2-Methoxyresorcinol sulfate

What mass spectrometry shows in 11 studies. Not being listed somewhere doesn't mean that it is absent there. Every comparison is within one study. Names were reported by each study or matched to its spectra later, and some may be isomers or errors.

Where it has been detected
- blood plasma (Homo sapiens)	6 studies
- urine (Homo sapiens)	3 studies
- blood serum (Homo sapiens)	3 studies

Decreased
- ultra-processed diet vs unprocessed diet (2 weeks each, crossover) [urine (spot and 24-h) of adults in an inpatient feeding trial]: 3.5-fold (n=20)